## Lipids detected in mouse brain by negative-mode reversed-phase LC-MS/MS

Whole brains from 8-week-old male C57BL/6J mice were extracted with a single-phase methanol/chloroform solvent. The extracts were profiled by reversed-phase liquid chromatography with collision-induced dissociation tandem mass spectrometry in negative ion mode. The work was built to assign double-bond positions in lipid chains, with the molecular species identified first from these collision spectra.

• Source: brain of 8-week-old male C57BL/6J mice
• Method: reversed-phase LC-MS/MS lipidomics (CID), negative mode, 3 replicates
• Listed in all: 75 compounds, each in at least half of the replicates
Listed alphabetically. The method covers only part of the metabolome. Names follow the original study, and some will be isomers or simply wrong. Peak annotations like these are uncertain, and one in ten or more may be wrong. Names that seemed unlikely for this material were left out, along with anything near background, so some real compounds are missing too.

• Cer 18:1;O2/18:0
• CL 18:1_18:1_18:1_18:1
• CL 18:1_18:1_18:1_18:2
• CL 18:1_18:1_18:1_20:4
• CL 18:1_18:1_18:2_20:4
• FA 20:2
• FA 20:4
• FA 20:4;O
• FA 22:4
• FA 22:6
• HexCer 18:1;O2/18:0
• HexCer 18:1;O2/20:0;O
• HexCer 18:1;O2/22:0
• HexCer 18:1;O2/23:0
• HexCer 18:1;O2/24:0
• HexCer 18:1;O2/24:0;O
• Inosine
• LPC 18:1
• LPE 18:1
• LPE 20:4
• LPE 22:6
• LPE O-18:1
• LPG 18:1
• LPI 16:0
• LPI 20:4
• LPS 18:1
• LPS 22:6
• PC 16:0_16:0
• PC 16:0_16:1
• PC 16:0_18:0
• PC 16:0_18:1
• PC 18:0_18:1
• PE 16:0_18:0
• PE 16:0_22:4
• PE 18:0_20:4
• PE 18:0_22:4
• PE 18:0_22:6
• PE O-16:1_18:1
• PE O-16:1_22:6
• PE O-18:1_22:4
• PE O-18:2_18:1
• PE P-16:0_22:6
• PE P-18:0_18:1
• PE P-18:0_20:4
• PE P-18:0_22:6
• PE P-18:1_18:1
• PE P-18:1_20:4
• PE P-18:1_22:6
• PI 16:0_20:4
• PI 16:0_22:6
• PI 18:0_18:1
• PI 18:0_20:3
• PI 18:1_20:4
• PS 16:0_18:1
• PS 18:0_18:1
• PS 18:0_20:1
• PS 18:0_22:4
• PS 18:0_22:5
• PS 18:1_22:6
• PS 22:6_22:6
• SHexCer 34:1;O2
• SHexCer 36:0;O2
• SHexCer 38:0;O2
• SHexCer 38:1;O2
• SHexCer 40:0;O2
• SHexCer 40:0;O3
• SHexCer 40:1;O2
• SHexCer 40:1;O3
• SHexCer 41:0;O2
• SHexCer 41:1;O2
• SHexCer 41:1;O3
• SHexCer 42:0;O2
• SHexCer 42:2;O2
• SHexCer 42:2;O3
• SMGDG O-16:0_16:0

Sulfatides (SHexCer) and hexosylceramides with saturated and hydroxylated very-long chains are numerous, as expected from myelin-rich tissue. Many ethanolamine plasmalogens (PE P-) and phospholipids carrying 22:6 and 22:4 chains are also present, in line with brain membrane composition.